== Metabolites identified in mouse colon contents by positive-mode LC-MS ==

This is untargeted LC-MS profiling, in positive ion mode, of colon contents from C57BL/6N mice. The mice drank purified water or magnesium-supplemented water before and throughout oral challenge with buffer, Salmonella Typhimurium SL1344, or a mutant lacking the type VI secretion system, which bacteria use to kill neighbouring competitors. Colon contents were collected 20 days after infection, and the list covers all conditions together.

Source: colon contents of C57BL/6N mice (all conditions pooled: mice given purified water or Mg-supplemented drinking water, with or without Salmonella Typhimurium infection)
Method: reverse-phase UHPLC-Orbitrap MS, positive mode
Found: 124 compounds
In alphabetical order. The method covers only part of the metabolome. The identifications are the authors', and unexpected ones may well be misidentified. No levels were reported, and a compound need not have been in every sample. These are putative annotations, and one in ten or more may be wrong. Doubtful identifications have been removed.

1-Methylguanine
1-Methylhistamine
1-Methylnicotinamide
12,13-DiHOME
2-Methylbutyrylglycine
3-Hydroxy-12-oxocholanoic acid
3-Hydroxyanthranilic acid
4-Acetamidobutanoic acid
4-Guanidinobutanoic acid
4-Pyridoxic acid
5-Aminovaleric acid betaine
5-Hydroxyindoleacetic acid
Adenosine
Ala-Ile
Ala-Leu
Ala-Phe
Ala-Pro
Arg-Leu
Asn-Leu
Biotin
CAR 14:0
CAR 16:0
Choline
Citrulline
Creatine
Cytosine
Daidzein
Deoxyadenosine
Deoxycarnitine
Dihydrouracil
Enterolactone
gamma-Glu-Ile
gamma-Glu-Phe
gamma-Glu-Val
Gln-Ile
Gln-Leu
Gln-Val
Glu-Ile
Glu-Trp
Gly-Ile
Gly-Phe
Gly-Pro
Glycitein
Guanine
Histamine
Hyocholic acid
Hypoxanthine
Ile-Ala
Ile-Ile
Ile-Leu
Ile-Lys
Ile-Ser
Ile-Thr
Leu-Glu
Leu-Leu
Leu-Thr
Leu-Val
LPC 14:0
LPC 15:0
LPC 16:0
LPC 16:1
LPC 17:0
LPC 18:0
LPC 18:1
LPC 18:2
LPE 16:0
LPE 16:1
LPE 18:0
Lysine
Methionine
MG 18:1
N-Acetylarginine
N-Acetylcadaverine
N-Acetylgalactosamine
N-Acetylmuramic acid
N-Acetylornithine
N-Acetylputrescine
N1-Acetylspermidine
N6-Acetyllysine
Nicotinamide
Oleoyl ethanolamide
Pantothenic acid
Phe-Gly
Phe-Ile
Phe-Leu
Phe-Lys
Phe-Val
Phenylalanine
Pipecolic acid
Pro-Gln
Pro-Met
Pro-Pro
Pro-Thr
Proline
Pyridoxal
Pyridoxine
Pyroglutamic acid
Riboflavin
Ser-Ile
Ser-Phe
SPB 16:0;O2
Spermidine
Stearoyl ethanolamide
Thiamine
Thr-Ile
Thr-Val
Threonine
Thymidine
Trimethylamine N-oxide
Trp-Ile
Tryptophan
Tyr-Ala
Tyr-Ile
Tyr-Pro
Tyramine
Tyrosine
Uracil
Urobilin
Urocanic acid
Val-Pro
Val-Trp
Val-Tyr
Val-Val
Xanthine

Many of these compounds point to microbial activity in the gut lumen. Examples are acetylated polyamines (N-acetylputrescine, N1-acetylspermidine, N-acetylcadaverine), the cell-wall sugar N-acetylmuramic acid, urobilin, trimethylamine N-oxide and a sphingoid base of the kind made by gut Bacteroidetes. Diet-derived soy isoflavones (daidzein, glycitein) and B vitamins also appear. Dipeptide names should be read as compositions, because sequence order and leucine versus isoleucine are not resolved by mass.